**Metabolites detected in the trigeminal nucleus caudalis of control Sprague-Dawley rats**

The trigeminal nucleus caudalis, the brainstem relay that receives pain signals from the face and meninges and is central to migraine pathophysiology, was dissected from untreated male Sprague-Dawley rats. Tissue extracts were analysed by untargeted reversed-phase LC-MS in positive ion mode.

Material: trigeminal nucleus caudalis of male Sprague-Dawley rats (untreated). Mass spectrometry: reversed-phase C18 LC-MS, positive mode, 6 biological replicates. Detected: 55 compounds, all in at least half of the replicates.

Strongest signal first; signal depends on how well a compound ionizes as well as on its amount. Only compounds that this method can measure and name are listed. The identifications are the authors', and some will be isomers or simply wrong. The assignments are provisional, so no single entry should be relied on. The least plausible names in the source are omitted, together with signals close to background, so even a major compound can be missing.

Hypoxanthine; Creatine; Phenylalanine; Nicotinamide; Methionine; Proline; Choline; Tyrosine; Arginine; GABA; CAR 16:0; Glutamine; Pyroglutamic acid; Threonine; LPC 18:1; Lysine; Histidine; Carnitine; Phosphocholine; Citrulline; CAR 14:0; Serine; Creatinine; N-Acetylaspartic acid; N-Acetylarginine; Glutathione; Pipecolic acid; Anserine; N6-Methyllysine; Asparagine.
gamma-Glu-Cys; Met-Pro; Adenosine; S-Adenosylhomocysteine; 3-Hydroxyisovalerylcarnitine; N-Acetylleucine; 5'-Methylthioadenosine; gamma-Glu-Glu; 1-Methylnicotinamide; 2-Aminoadipic acid; Kynurenine; Phosphoethanolamine; Biliverdin; Ergothioneine; Ornithine; Guanosine; N-Acetylphenylalanine; 1-Methyladenosine; AMP; N6,N6,N6-Trimethyllysine; 2-Methylbutyrylcarnitine; Spermine; PG 16:0_18:1; PS 18:0_18:1; PC 16:0_22:4.

Hypoxanthine, creatine, amino acids and choline metabolites lead the list. The neurotransmitter GABA and the neuronal marker N-acetylaspartic acid are also present, as expected for nervous tissue. N-acetylaspartic acid ranks low despite being abundant in brain, likely because it ionizes poorly in positive mode. The prominence of hypoxanthine may partly reflect breakdown of ATP after dissection. Intact phospholipids rank very low, which likely reflects how poorly they are captured by this method rather than their amount in tissue.